# Metabolites of Bacillus subtilis extracellular vesicles, negative-ion LC-MS

Extracellular vesicles were isolated from cell-free culture supernatant of Bacillus subtilis grown under standard laboratory conditions, and their small molecules were extracted with cold methanol. The extracts were profiled by untargeted reverse-phase LC-MS in negative ion mode. Identities are annotations from accurate mass and fragmentation spectra. Surfactin is a cyclic lipopeptide surfactant that B. subtilis secretes in large amounts.

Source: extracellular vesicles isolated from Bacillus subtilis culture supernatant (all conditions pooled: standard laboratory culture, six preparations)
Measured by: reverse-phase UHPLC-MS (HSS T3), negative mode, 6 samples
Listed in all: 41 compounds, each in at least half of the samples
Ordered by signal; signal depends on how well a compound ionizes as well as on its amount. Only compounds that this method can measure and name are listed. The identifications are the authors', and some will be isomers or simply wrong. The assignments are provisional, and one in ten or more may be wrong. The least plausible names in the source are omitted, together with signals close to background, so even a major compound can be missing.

1. Surfactin C2
2. PG 15:0_16:1
3. PG 15:0_17:0
4. Bacilysocin
5. Citric acid
6. Xanthine
7. 2-Hydroxyglutaric acid
8. 3-Hydroxydecanoic acid
9. Ala-Glu
10. FAD
11. Pseudouridine
12. Glutamic acid
13. Phenylalanine
14. NAD+
15. Allantoin
16. UMP
17. Pantothenic acid
18. UDP-N-acetylmuramic acid
19. Surfactin A
20. LPE 15:0
21. 2-Hydroxy-3-methylbutyric acid
22. Citrulline
23. Phenyllactic acid
24. 2-Hydroxy-3-methylpentanoic acid
25. PE 15:0_16:1
26. 2-Hydroxyisocaproic acid
27. Alanine
28. Xanthosine
29. Orotic acid
30. Glycerol 3-phosphate
31. Cytidine 2',3'-cyclic phosphate
32. Succinic acid
33. ADP
34. Malic acid
35. N-Acetylglutamic acid
36. Threonine
37. Ala-Leu
38. Guanosine
39. Tryptophan
40. Aspartic acid
41. CDP

Surfactin leads the list, followed by phosphatidylglycerols carrying odd-chain acyl groups (15:0, 17:0), which fits the branched odd-chain fatty acids typical of Bacillus membranes. Bacilysocin, a B. subtilis lysophospholipid antibiotic, is also detected. Secreted surfactin micelles and culture-medium compounds can co-isolate with vesicles, so not every molecule here need be carried inside them.